== Polar metabolites in whole blood of nude mice 4 h after ethanol was applied to the back skin ==

Blood was drawn from the heart of nude mice 4 h after ethanol alone was swabbed on the back. These mice served as vehicle controls in a study of how well resveratrol, a plant polyphenol, is absorbed through the skin. Polar metabolites were extracted in cold methanol and measured by hydrophilic-interaction liquid chromatography–mass spectrometry in positive ion mode. Nude mice lack a thymus and fur.

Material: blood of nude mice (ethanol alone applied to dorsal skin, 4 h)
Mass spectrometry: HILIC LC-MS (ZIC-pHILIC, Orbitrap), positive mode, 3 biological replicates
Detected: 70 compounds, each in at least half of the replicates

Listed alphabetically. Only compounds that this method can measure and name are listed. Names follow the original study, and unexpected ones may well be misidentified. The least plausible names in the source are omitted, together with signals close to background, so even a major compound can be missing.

1-Methyladenosine
3-Carboxypropyl trimethylammonium
Adenine
ADP
AMP
Arginine
Argininosuccinic acid
Asparagine
ATP
CAR 10:0
CAR 12:0
CAR 14:0
CAR 2:0
CAR 3:0
CAR 4:0
CAR 6:0
Carnitine
CDP-choline
Citrulline
Creatine
Creatinine
Dimethyllysine
Diphosphoglyceric acid
Ergothioneine
Fructose 1,6-bisphosphate
GDP
GDP-glucose
Glutamic acid
Glutamine
Glutathione disulfide
Glycerol 2-phosphate
Glycerophosphocholine
GMP
GTP
Histidine
Hypoxanthine
Inosine
Kynurenine
Lysine
Methionine
Methylhistidine
Methyllysine
N-Acetylglutamic acid
N-Acetylornithine
NAD+
NADH
NADP+
Nicotinamide
Ophthalmic acid
Ornithine
Pantothenic acid
Phenylalanine
Phosphocreatine
Proline
S-Adenosylhomocysteine
S-Adenosylmethionine
Serine
Stachydrine
Taurine
Threonine
Trimethyllysine
Tryptophan
Tyrosine
UDP
UDP-glucose
UMP
Uracil
Uric acid
Uridine
UTP

Because this is whole blood, red-cell metabolites appear alongside plasma ones, including 2,3-diphosphoglycerate, ergothioneine, glutathione disulfide and adenine nucleotides. Stachydrine is a betaine of plant origin that most likely comes from the diet.